== Metabolites detected in mouse serum by negative-mode reverse-phase LC-MS ==

Serum was collected from C57 mice that were mock-infected or infected with Japanese encephalitis virus, a flavivirus that causes brain inflammation. The mice had received either antibiotics to deplete the gut microbiota or a faecal microbiota transplant. The names below were reported across all serum samples together, without amounts.

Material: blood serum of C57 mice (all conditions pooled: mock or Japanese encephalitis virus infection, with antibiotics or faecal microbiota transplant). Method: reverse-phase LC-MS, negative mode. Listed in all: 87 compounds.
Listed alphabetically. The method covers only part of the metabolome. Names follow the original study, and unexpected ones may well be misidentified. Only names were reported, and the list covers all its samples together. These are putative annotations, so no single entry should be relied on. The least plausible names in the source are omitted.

• 12,13-DiHOME
• 2-Hydroxyglutaric acid
• 2-Oxoadipic acid
• 3-Hydroxy-3-methylglutaric acid
• 3-Hydroxyisovaleric acid
• 3-Methyl-2-oxobutanoic acid
• 4-Hydroxyphenylpyruvic acid
• 5-Hydroxyindoleacetic acid
• 9-HODE
• Adrenic acid
• Alanine
• Allantoin
• Azelaic acid
• Capryloylglycine
• Cholic acid
• Citric acid
• Daidzein
• Deoxycholic acid
• Deoxyuridine
• Dihomo-gamma-linolenic acid
• EPA
• FA 16:1
• Glu-Leu
• Glutamine
• Glutaric acid
• Hexadecanedioic acid
• Hexanoylglycine
• Hippuric acid
• Histidine
• Hydroxyisocaproic acid
• Hydroxyphenyllactic acid
• Hyodeoxycholic acid
• Hypoxanthine
• Indole-3-carboxaldehyde
• Indole-3-propionic acid
• Indoxyl sulfate
• Inosine
• Isocitric acid
• Isovalerylglycine
• Ketoleucine
• Kynurenine
• Lauric acid
• LPA 16:0
• LPA 18:2
• LPC 16:0
• LPC 18:2
• LPE 16:0
• LPE 16:1
• LPE 18:1
• LPE 18:2
• LPE 20:3
• LPE 20:4
• LPE 22:5
• LPI 18:0
• LPI 20:4
• Lysine
• Malic acid
• Methionine
• Methylmalonic acid
• N-Acetylalanine
• N-Acetylleucine
• N-Acetylphenylalanine
• N-Acetyltryptophan
• N-Acetyltyrosine
• N-Acetylvaline
• N-Lactoyl-phenylalanine
• Ornithine
• Orotic acid
• p-Cresol sulfate
• Pantothenic acid
• Phenol sulfate
• Phenylacetylglycine
• Phenyllactic acid
• Phosphate
• Pyroglutamic acid
• Pyruvic acid
• S1P
• Taurine
• Tauro-beta-muricholic acid
• Taurocholic acid
• Tauroursodeoxycholic acid
• Thymidine
• Tryptophan
• Tyrosine
• Uracil
• Uridine
• Xanthine

Several compounds produced or shaped by gut bacteria are listed, including indoxyl sulfate, p-cresol sulfate, indole-3-propionic acid, phenylacetylglycine and hippuric acid, along with primary, secondary and taurine-conjugated bile acids. Kynurenine, a tryptophan breakdown product, is also listed. Daidzein is a soy isoflavone that most likely comes from the chow.